**Metabolites detected in stored human apheresis platelet concentrates (negative-mode LC-MS)**

Apheresis platelet concentrates from human donors were kept either at room temperature (22°C, with agitation) or refrigerated (4°C, without agitation) and sampled over the first week of storage. Loss of platelet quality during storage is known as the platelet storage lesion. Concentrates hold the platelets suspended in donor plasma with citrate anticoagulant, so the extracts contain plasma metabolites as well as those of the platelets themselves.

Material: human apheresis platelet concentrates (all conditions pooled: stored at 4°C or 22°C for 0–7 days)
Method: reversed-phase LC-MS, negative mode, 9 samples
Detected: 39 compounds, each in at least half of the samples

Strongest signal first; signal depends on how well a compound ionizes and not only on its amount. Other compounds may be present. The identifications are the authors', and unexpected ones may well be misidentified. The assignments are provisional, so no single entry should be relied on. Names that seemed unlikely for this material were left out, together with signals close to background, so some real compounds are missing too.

rank	molecule
1	Ketoleucine
2	Palmitic acid
3	Indoxyl sulfate
4	Hippuric acid
5	Arachidonic acid
6	Stearic acid
7	Taurine
8	Docosahexaenoic acid
9	Indolelactic acid
10	9,10-DiHOME
11	LPE 20:4
12	4-Hydroxyphenyllactic acid
13	Inosine
14	LPE 22:6
15	Glycocholic acid
16	ADP
17	Theophylline
18	Deoxycholic acid
19	PE 18:1_18:1
20	Adrenic acid
21	12,13-DiHOME
22	gamma-Glu-Leu
23	Bilirubin
24	LPE 16:0
25	N-Acetylneuraminic acid
26	Malic acid
27	ADP-ribose
28	LPC 14:0
29	Fumaric acid
30	Lauric acid
31	FA 20:2
32	FA 20:1
33	Phenylpyruvic acid
34	UDP-N-acetylglucosamine
35	Serine
36	Ribulose 5-phosphate
37	LPA 16:0
38	1-Methyluric acid
39	Xanthosine

Free fatty acids such as palmitic, arachidonic, stearic and docosahexaenoic acid rank high, together with lysophosphatidylethanolamines carrying polyunsaturated chains. Several entries are typical circulating plasma compounds rather than platelet products, including the gut microbial metabolites indoxyl sulfate and hippuric acid, the bile acids glycocholic and deoxycholic acid, and bilirubin. Theophylline most likely reflects donor caffeine intake.